# Mevalonolactone

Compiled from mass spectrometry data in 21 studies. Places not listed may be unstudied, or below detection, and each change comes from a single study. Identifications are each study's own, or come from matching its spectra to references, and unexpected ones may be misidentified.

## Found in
blood serum (Mus musculus) | 6 studies
feces (Homo sapiens) | 4 studies
whole body (Drosophila melanogaster) | 1 study
feces (Felis catus) | 1 study
colostrum (Homo sapiens) | 1 study
urine (Homo sapiens) | 1 study
seed (Medicago truncatula) | 1 study
cecal contents (Mus musculus) | 1 study
fetal serum (Mus musculus) | 1 study
feces (Mus musculus) | 1 study
grain (Oryza sativa) | 1 study
cecal content (Rattus norvegicus) | 1 study
blood serum (Rattus norvegicus) | 1 study
cultured cells (Saccharomyces cerevisiae) | 1 study
cultured cells (Staphylococcus aureus) | 1 study

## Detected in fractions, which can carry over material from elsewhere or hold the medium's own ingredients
Ect1/E6E7 cells, culture medium (Homo sapiens with Lactobacillus crispatus) | 1 study
End1/E6E7 cells, culture medium (Homo sapiens with Lactobacillus crispatus) | 1 study
VK2/E6E7 cells, culture medium (Homo sapiens with Lactobacillus crispatus) | 1 study
cultured cells, culture medium (Lactobacillus crispatus) | 1 study

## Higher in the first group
live L. crispatus (24 h) vs untreated [culture supernatant of human Ect1/E6E7 ectocervical epithelial cells]: 7.4-fold (n=3)

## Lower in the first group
antibiotic treatment vs untreated [feces of female C57BL/6J mice]: 3.5-fold (n=8)